Pyrimidine intermediates and nucleotides in Plasmodium falciparum trophozoites exposed to imidazothiadiazole Cpd 55, spiroindolone NITD246 or their inactive analogues

Magnet-purified trophozoite-stage Plasmodium falciparum 3D7, still inside human red blood cells, were exposed for 2.5 h to the fast-killing imidazothiadiazole Cpd 55, the fast-killing spiroindolone NITD246, or a structurally related inactive analogue of each, the active compounds at ten times their 50% inhibitory concentration. Polar metabolites were then extracted and measured by HILIC LC-MS in negative ion mode. Spiroindolones are thought to act on the parasite sodium pump PfATP4. The inactive analogues control for effects of the chemical scaffold that are unrelated to killing.

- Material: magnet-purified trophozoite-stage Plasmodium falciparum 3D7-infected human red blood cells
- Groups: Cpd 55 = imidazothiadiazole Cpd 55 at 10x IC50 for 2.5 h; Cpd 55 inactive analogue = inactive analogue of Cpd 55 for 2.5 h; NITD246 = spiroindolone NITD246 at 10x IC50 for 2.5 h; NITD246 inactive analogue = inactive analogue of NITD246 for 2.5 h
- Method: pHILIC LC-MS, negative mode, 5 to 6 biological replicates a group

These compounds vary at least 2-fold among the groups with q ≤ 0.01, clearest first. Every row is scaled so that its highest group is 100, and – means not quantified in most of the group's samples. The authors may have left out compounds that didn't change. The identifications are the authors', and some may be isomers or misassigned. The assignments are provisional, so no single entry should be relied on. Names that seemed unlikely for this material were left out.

Dihydroorotic acid: Cpd 55 = 80, Cpd 55 inactive analogue = 93, NITD246 = 13, NITD246 inactive analogue = 100; Orotic acid: Cpd 55 = 65, Cpd 55 inactive analogue = 96, NITD246 = 13, NITD246 inactive analogue = 100; GDP: Cpd 55 = 99, Cpd 55 inactive analogue = 97, NITD246 = 47, NITD246 inactive analogue = 100; UDP: Cpd 55 = 100, Cpd 55 inactive analogue = 96, NITD246 = 43, NITD246 inactive analogue = 86; ATP: Cpd 55 = 85, Cpd 55 inactive analogue = 76, NITD246 = 46, NITD246 inactive analogue = 100.

Dihydroorotate and orotate, the substrate and product of dihydroorotate dehydrogenase in de novo pyrimidine synthesis, sit near their maximum in both inactive-analogue groups but at about an eighth of it after NITD246. GDP, UDP and ATP are also lower after NITD246, at under half their maximum. Cpd 55 lowers dihydroorotate and orotate far less and does not lower the nucleotides. The replicates are triplicate cultures from a small number of independent experiments, not fully independent samples.